Title: Protein-bound ω-hydroxy fatty acids from newborn mouse epidermis (Fatp4 heterozygous controls)

After free lipids had been exhaustively extracted from peeled newborn mouse epidermis, covalently bound lipids were released by alkaline methanolysis. They were then analysed by direct-infusion negative-ion mass spectrometry. These bound lipids form the corneocyte lipid envelope, which is attached to the cornified envelope proteins. The mice are heterozygous controls from a study of the acyl-CoA synthetase Fatp4.

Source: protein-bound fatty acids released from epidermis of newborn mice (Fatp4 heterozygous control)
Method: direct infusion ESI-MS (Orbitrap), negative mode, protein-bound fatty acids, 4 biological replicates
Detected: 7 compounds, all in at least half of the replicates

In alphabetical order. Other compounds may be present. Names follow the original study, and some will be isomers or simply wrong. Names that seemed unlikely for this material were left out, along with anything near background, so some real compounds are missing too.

FA 32:1;O
FA 32:2;O
FA 33:1;O
FA 34:1;O
FA 34:2;O
FA 36:1;O
FA 36:2;O

The species listed are ultralong-chain oxygenated fatty acids of 32 to 36 carbons with one or two double bonds. This fits the ω-hydroxy fatty acids that anchor the corneocyte lipid envelope.